== CE 20:3 ==

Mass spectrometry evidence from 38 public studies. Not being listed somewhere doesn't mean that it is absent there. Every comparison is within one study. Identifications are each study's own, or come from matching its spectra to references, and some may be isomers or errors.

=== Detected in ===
blood plasma (Homo sapiens)  12 studies
blood serum (Homo sapiens)  5 studies
blood serum (Gallus gallus)  1 study
Huh7 cells (Homo sapiens)  1 study
skeletal muscle (Homo sapiens)  1 study
heart left ventricle (Homo sapiens)  1 study
colorectal tumor (Homo sapiens)  1 study
neuroblastoma PDX-derived organoid cells (Homo sapiens)  1 study
N/TERT-1 cells (Homo sapiens)  1 study
SH-SY5Y cells (Homo sapiens)  1 study
meningioma (Homo sapiens)  1 study
OVCAR-8 cells (Homo sapiens)  1 study
786-O cells (Homo sapiens)  1 study
cerebral cortex (Homo sapiens)  1 study
EO771 cells (Mus musculus)  1 study
gastrocnemius muscle (Mus musculus)  1 study
heart (Mus musculus)  1 study
milk (Mus musculus)  1 study
brown adipose tissue (Mus musculus)  1 study
kidney (Mus musculus)  1 study
blood plasma (Mus musculus)  1 study
retina (Mus musculus)  1 study
alveolar macrophages (Mus musculus)  1 study
liver (Mus musculus)  1 study

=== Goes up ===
6-month convalescence vs acute COVID-19, in EDTA blood plasma of adults: 1.6× (n=117)
ischemia-reperfusion injury (45 days) vs uninjured, aged mice, in kidneys of male C57BL/6J mice: 2.1× (n=3)
aged (12 months) vs young (8 weeks), both after ischemia-reperfusion injury, in kidneys of male C57BL/6J mice: 1.9× (n=3)
grade III (anaplastic) vs grade I (benign) meningioma, in human meningioma tumour tissue: 6.3× (n=6)
MBOAT7 sgRNA vs non-targeting sgRNA, both with MMD overexpression, in human OVCAR-8 ovarian carcinoma cells: 2.3× (n=3)

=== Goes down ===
palmitoleic acid (5 µM, 2 days) vs DMSO, in mouse EO771 breast cancer cells: 1.6× (n=3)
MMD re-expression vs empty vector, both in MMD knockout, in human OVCAR-8 ovarian carcinoma cells: 1.7× (n=3)
oxygen-induced retinopathy vs normal development, postnatal day 15, in retinas of C57BL/6J mouse pups: 2.1× (n=6)